Title: BMP 40:8

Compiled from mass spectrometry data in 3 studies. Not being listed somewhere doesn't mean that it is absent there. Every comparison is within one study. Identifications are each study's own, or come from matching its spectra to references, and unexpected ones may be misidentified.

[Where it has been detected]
• CHO-K1 cells (Cricetulus griseus) | 1 study
• heart left ventricle (Homo sapiens) | 1 study
• heart (Mus musculus) | 1 study